## Fatty acids and bile acids detected in mouse feces by reversed-phase LC-MS in negative mode

Feces were sampled from 10- to 14-week-old wild-type mice and mice heterozygous for a frameshift in Kmt2c, a histone H3K4 methyltransferase gene associated with autism spectrum disorder. Samples from both genotypes are listed together. The compounds were detected by reversed-phase liquid chromatography-mass spectrometry in negative ion mode, which favours fatty acids, bile acids and other lipophilic acids.

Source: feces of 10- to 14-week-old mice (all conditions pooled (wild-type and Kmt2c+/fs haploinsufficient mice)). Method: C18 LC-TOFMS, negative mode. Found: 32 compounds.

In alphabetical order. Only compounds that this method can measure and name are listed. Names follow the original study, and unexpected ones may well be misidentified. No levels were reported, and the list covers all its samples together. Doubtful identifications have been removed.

* Arachidic acid
* Arachidonic acid
* Behenic acid
* Chenodeoxycholic acid
* Cholic acid
* Daidzein
* Dihomo-gamma-linolenic acid
* EPA
* FA 18:3
* FA 20:1
* FA 20:2
* FA 20:3
* FA 22:4
* FA 22:5
* FA 22:6
* Genistein
* Heptadecanoic acid
* Hyodeoxycholic acid
* Lignoceric acid
* Linoleic acid
* Lithocholic acid
* Myristic acid
* Oleic acid
* Palmitic acid
* Palmitoleic acid
* Pentadecanoic acid
* Stearic acid
* Taurochenodeoxycholic acid
* Taurocholic acid
* Taurodeoxycholic acid
* Tauroursodeoxycholic acid
* Ursodeoxycholic acid

Both host-made taurine-conjugated bile acids and bacterially modified bile acids such as lithocholic, hyodeoxycholic and ursodeoxycholic acid are detected. Saturated and unsaturated long-chain fatty acids make up most of the list. The isoflavones daidzein and genistein most likely come from soy in the chow.